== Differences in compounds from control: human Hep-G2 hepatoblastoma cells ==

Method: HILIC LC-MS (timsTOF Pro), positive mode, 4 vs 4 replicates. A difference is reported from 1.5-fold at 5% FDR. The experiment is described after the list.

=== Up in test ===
CAR 16:0: 21x, 4/4 agree; CAR 18:1: 20x, 4/4 agree; CAR 18:0: 15x, 4/4 agree; 2-Methylbutyrylcarnitine: 3.7x, 4/4 agree.

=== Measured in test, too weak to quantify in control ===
N-Acetylglucosamine 6-phosphate: 4/4 replicates.

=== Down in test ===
NAD+: 10x, 4/4 agree; AMP: 4.5x, 4/4 agree; dAMP: 3.9x, 4/4 agree; CAR 4:0: 2.9x, 4/4 agree; UMP: 2.8x, 4/4 agree; UDP-N-acetylglucosamine: 2.1x, 4/4 agree.

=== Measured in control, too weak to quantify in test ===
Phosphocreatine: 4/4 replicates.

The two groups: menadione (2 h) vs DMSO vehicle. Hep-G2 human hepatoblastoma cells were exposed for 2 h to 36.8 µM menadione or to the DMSO vehicle; this dose was estimated to lower viability by 10%. Menadione (vitamin K3) is a naphthoquinone that redox-cycles to produce superoxide, causing oxidative stress. Extracts were analysed by HILIC LC-MS in positive ion mode.

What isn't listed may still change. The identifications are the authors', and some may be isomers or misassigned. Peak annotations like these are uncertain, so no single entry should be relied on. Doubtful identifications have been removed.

NAD+ falls about tenfold and phosphocreatine is not detected in treated cells, together with lower AMP, dAMP and UMP. Long-chain acylcarnitines (CAR 16:0, 18:1, 18:0) rise 15-21-fold.